# Lys-Ala

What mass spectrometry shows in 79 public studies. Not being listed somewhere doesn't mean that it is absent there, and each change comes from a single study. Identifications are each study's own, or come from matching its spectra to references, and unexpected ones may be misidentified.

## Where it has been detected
  feces (Homo sapiens)  13 studies
  feces (Mus musculus)  13 studies
  liver (Mus musculus)  3 studies
  cecal contents (Gallus gallus)  2 studies
  intestinal contents (Larimichthys crocea)  2 studies
  intestinal contents (Acrossocheilus fasciatus)  1 study
  seed (Amaranthus caudatus)  1 study
  seed (Amaranthus cruentus)  1 study
  seed (Amaranthus hypochondriacus)  1 study
  liver (Aquarana catesbeiana)  1 study
  whole plant (Arabidopsis thaliana)  1 study
  fruiting body (Auricularia heimuer)  1 study
  leaf (Avena sativa)  1 study
  coelomic fluid (Azumapecten farreri)  1 study
  midgut (Bombyx mori)  1 study
  whole larva (Bombyx mori)  1 study
  jejunal contents (Bos taurus)  1 study
  skeletal muscle (Capra hircus)  1 study
  hindgut (Cyprinus carpio)  1 study
  hindgut (Cyprinus carpio with Aeromonas hydrophila)  1 study
  intestinal contents (Cyprinus carpio)  1 study
  larva (Danio rerio)  1 study
  cecum (Gallus gallus)  1 study
  jejunal contents (Gallus gallus)  1 study
  leaf (Ginkgo biloba)  1 study
  stomach (Homo sapiens)  1 study
  saliva (Homo sapiens)  1 study
  left atrial appendage (Homo sapiens)  1 study
  skin fibroblasts (Homo sapiens)  1 study
  seminal plasma (Homo sapiens)  1 study
  uterine fluid (Homo sapiens)  1 study
  semen (Homo sapiens)  1 study
  cultured cells (Klebsiella pneumoniae)  1 study
  cultured cells (Komagataella phaffii)  1 study
  intestinal contents (Micropterus salmoides)  1 study
  sperm (Mus musculus)  1 study
  blood serum (Mus musculus)  1 study
  feces (Mus musculus with Rhizopus microsporus)  1 study
  colon (Mus musculus)  1 study
  cecal contents (Mus musculus)  1 study
  gastrocnemius muscle (Mus musculus)  1 study
  intestinal contents (Mus musculus)  1 study
  intestinal contents (Mus musculus with Escherichia coli)  1 study
  stomach (Mus musculus)  1 study
  root (Nicotiana tabacum)  1 study
  rumen contents (Ovis aries)  1 study
  rhizome (Paris fargesii)  1 study
  rhizome (Paris forrestii)  1 study
  rhizome (Paris polyphylla)  1 study
  rhizome (Paris polyphylla var. yunnanensis)  1 study
  liver (Silurus meridionalis)  1 study
  intestinal contents (Siniperca chuatsi)  1 study
  cultured cells (Streptomyces virginiae)  1 study
  oocytes (Sus scrofa)  1 study
  leaf (Zea mays)  1 study

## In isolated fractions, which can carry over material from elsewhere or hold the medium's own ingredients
  cultured cells, extracellular vesicles (Alicyclobacillus acidoterrestris)  1 study
  cultured cells, culture medium (Enterococcus faecium)  1 study
  cultured cells, culture medium (Lacticaseibacillus rhamnosus)  1 study
  cultured cells, culture medium (Limosilactobacillus fermentum)  1 study
  cultured cells, culture medium (Rhizopus microsporus)  1 study
  cultured cells, culture medium (Saccharomyces cerevisiae)  1 study
  cultured cells, extracellular vesicles (Shewanella oneidensis)  1 study
  synthetic bacterial community culture, culture medium (microbial community)  1 study

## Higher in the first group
  high-fat diet vs control diet — feces of mice — 2.5x (n=3)

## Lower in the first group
  post-cholecystectomy diarrhea vs healthy — human stool — 2.1x (n=17)
  cultivar Emerald Tassels vs Coral Fountain — mature grains of Amaranthus caudatus — 2.3x (n=3)